## Extracellular metabolites in serum-free conditioned medium of human 786-O renal carcinoma cells compared with HEK-293 cells

Human cell lines were incubated overnight in their culture medium without serum, and the conditioned medium was collected and profiled by reversed-phase liquid chromatography–mass spectrometry in negative ion mode. 786-O is a clear cell renal cell carcinoma line that lacks functional VHL, so it behaves as if hypoxic. HEK-293, an embryonic kidney line immortalized with adenovirus DNA, served as the non-tumour comparison. What is measured is the exometabolome, the net result of what cells take up from and release into the medium.

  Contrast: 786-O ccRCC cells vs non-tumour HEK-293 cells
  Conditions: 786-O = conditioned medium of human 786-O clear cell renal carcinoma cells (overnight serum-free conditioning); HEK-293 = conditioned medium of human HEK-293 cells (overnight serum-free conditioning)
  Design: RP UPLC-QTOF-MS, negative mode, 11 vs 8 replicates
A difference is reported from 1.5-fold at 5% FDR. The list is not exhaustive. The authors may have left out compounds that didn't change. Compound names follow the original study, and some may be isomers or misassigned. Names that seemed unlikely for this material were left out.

Of 6 compounds compared, 2 were higher and 1 lower in “786-O” than in “HEK-293”.

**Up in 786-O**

| Name | Factor |
| --- | --- |
| N-Acetylphenylalanine | 5.7x |
| Phenylalanine | 2.2x |

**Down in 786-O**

| Name | Factor |
| --- | --- |
| Cysteine-glutathione disulfide | 9.6x |

Phenylalanine and its N-acetylated form are both higher in 786-O medium, while the mixed disulfide of cysteine and glutathione is lower. Phenylalanine is a medium ingredient, so its level reflects how much the cells consume or release rather than production alone. HEK-293 differs from kidney tubule epithelium in origin and character, so differences can reflect cell-line identity as much as malignancy.